== PC 16:1_18:3 ==

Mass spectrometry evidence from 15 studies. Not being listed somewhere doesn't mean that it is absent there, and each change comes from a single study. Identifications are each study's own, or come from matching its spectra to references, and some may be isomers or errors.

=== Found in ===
- blood plasma (Homo sapiens)	3 studies
- cultured cells (Candida albicans)	2 studies
- liver (Mus musculus)	2 studies
- root (Arabidopsis thaliana)	1 study
- seed (Arabidopsis thaliana)	1 study
- whole adult (Drosophila melanogaster)	1 study
- head (Drosophila melanogaster)	1 study
- whole body (Drosophila melanogaster)	1 study
- blood plasma (Mus musculus)	1 study
- epididymal white adipose tissue (Mus musculus)	1 study
- skeletal muscle (Mus musculus)	1 study
- blood serum (Mus musculus)	1 study
- visceral white adipose tissue (Mus musculus)	1 study
- alveolar macrophages (Mus musculus)	1 study
- larva (Thitarodes xiaojinensis)	1 study
- larva (Thitarodes xiaojinensis with Ophiocordyceps sinensis)	1 study

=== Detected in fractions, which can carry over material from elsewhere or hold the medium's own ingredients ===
- flight muscle, mitochondria (Drosophila melanogaster)	1 study

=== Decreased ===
- high-fat diet vs standard diet, wild type, in blood serum of adult male C57BL/6J mice: 1.6x (n=4)
- high-fat diet vs standard diet, NQO1 transgenic, in blood serum of adult male C57BL/6J mice: 1.6x (n=5)
- high-fat diet vs standard diet, wild type, in liver of adult male C57BL/6J mice: 2.8x (n=5)
- high-fat diet vs standard diet, NQO1 transgenic, in liver of adult male C57BL/6J mice: 1.9x (n=5)
- high-fat diet vs standard diet, wild type, in skeletal muscle of adult male C57BL/6J mice: 2.2x (n=5)
- high-fat diet vs standard diet, NQO1 transgenic, in skeletal muscle of adult male C57BL/6J mice: 1.9x (n=5)